== Targeted metabolites of plankton larger than 5 µm in Narragansett Bay surface seawater, 16 May 2012 ==

Surface seawater from Narragansett Bay, a coastal estuary in Rhode Island, was passed through 5 µm polycarbonate filters. This retains larger plankton cells, such as the diatoms that often dominate the bay in spring, while bacteria and small cells pass through. Metabolites were extracted from the filters with cold acidic acetonitrile, methanol and water, then quantified by targeted LC-MS/MS against authentic standards. The method cannot separate leucine from isoleucine, so the value listed as leucine covers both.

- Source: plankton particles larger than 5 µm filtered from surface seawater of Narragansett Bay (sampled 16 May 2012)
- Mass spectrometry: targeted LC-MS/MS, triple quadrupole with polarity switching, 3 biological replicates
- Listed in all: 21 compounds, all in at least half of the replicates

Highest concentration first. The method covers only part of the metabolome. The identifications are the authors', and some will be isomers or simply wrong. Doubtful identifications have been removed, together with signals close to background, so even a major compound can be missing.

rank	name
1	Dimethylsulfoniopropionate
2	Choline
3	Thiamine
4	Guanine
5	Phenylalanine
6	Glutamine
7	2,3-Dihydroxypropane-1-sulfonic acid
8	Leucine
9	Xanthine
10	Adenine
11	Arginine
12	Putrescine
13	Proline
14	Ornithine
15	Tyrosine
16	Cytosine
17	Methionine
18	NAD+
19	Chitotriose
20	Ectoine
21	Riboflavin

Dimethylsulfoniopropionate (DMSP), a sulfur-containing osmolyte made in large amounts by many marine phytoplankton, is far above every other compound on the targeted panel. Choline, the diatom-associated sulfonate 2,3-dihydroxypropane-1-sulfonate and the osmolyte ectoine also appear, which fits a community of osmotically adapted algal cells. These are field samples of a mixed community, so the profile reflects whatever organisms were caught on the filter that day, not a single species.